Small molecules in caecal contents of Ross-308 broiler chickens (HILIC, positive ion mode)

This survey covers caecal contents sampled at slaughter on day 40 from commercial Ross-308 broilers on a wheat-soy diet. Birds had been protected against coccidiosis either by an ionophore in the feed or by in-ovo vaccination with live Eimeria, and the two groups are combined here. The caeca host the bulk of microbial fermentation in the chicken gut, so their contents mix dietary, host and bacterial compounds.

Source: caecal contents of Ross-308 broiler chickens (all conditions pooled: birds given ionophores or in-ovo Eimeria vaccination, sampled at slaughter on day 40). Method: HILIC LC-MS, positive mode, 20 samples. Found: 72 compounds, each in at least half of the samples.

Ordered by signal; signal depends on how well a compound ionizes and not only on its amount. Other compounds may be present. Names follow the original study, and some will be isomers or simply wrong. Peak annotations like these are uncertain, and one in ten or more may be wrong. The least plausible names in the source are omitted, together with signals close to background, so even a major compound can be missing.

1. Choline
2. Urocanic acid
3. Nicotinic acid
4. Pantothenic acid
5. Dimethylarginine
6. N8-Acetylspermidine
7. LPC 18:0
8. LPC 16:0
9. Adenosine
10. Adenine
11. Stearoyl ethanolamide
12. Sphingosine
13. 1-Methylguanine
14. Arginine
15. Palmitoylethanolamide
16. LPC 18:1
17. Pyridoxine
18. Deoxyadenosine
19. Cer 18:1;O2/16:0
20. LPC 15:0
21. PC 16:0_18:2
22. Phytosphingosine
23. CAR 2:0
24. Cyclo(Pro-Val)
25. 2'-Deoxyinosine
26. Nicotinamide
27. SM 34:1;O2
28. 3-Ureidopropionic acid
29. 3-Methylhistidine
30. Guanine
31. Sphinganine
32. N1,N12-Diacetylspermine
33. Thymine
34. MG 16:0
35. Biotin
36. CAR 3:0
37. Imidazolelactic acid
38. LPE 18:1
39. gamma-Glu-Ile
40. 4-Acetamidobutanoic acid
41. Anthranilic acid
42. Ala-Leu
43. 4-Guanidinobutanoic acid
44. Indole
45. Histamine
46. LPC 18:2
47. 5'-Methylthioadenosine
48. Cer 18:1;O2/18:0
49. alpha-Linolenic acid
50. Imidazolepropionic acid
51. Kynurenine
52. Tyr-Ala
53. Dihydroferulic acid
54. Cytosine
55. MG 18:0
56. CAR 16:1
57. MG 18:2
58. CAR 16:0
59. LPC 20:4
60. Agmatine
61. LPC 20:3
62. gamma-Glu-Thr
63. gamma-Glu-Glu
64. N6-Methyladenosine
65. MG 18:1
66. 3-Hydroxy-3-methylglutaric acid
67. DG 18:1_18:3
68. Urobilinogen
69. PE 16:0_18:2
70. Cholic acid
71. Glycitein
72. LPC 22:6

Choline is by far the strongest signal, followed by urocanic acid and the B vitamins nicotinic and pantothenic acid. Lysophosphatidylcholines, sphingoid bases and ceramides are also well represented, as are polyamine derivatives such as N8-acetylspermidine.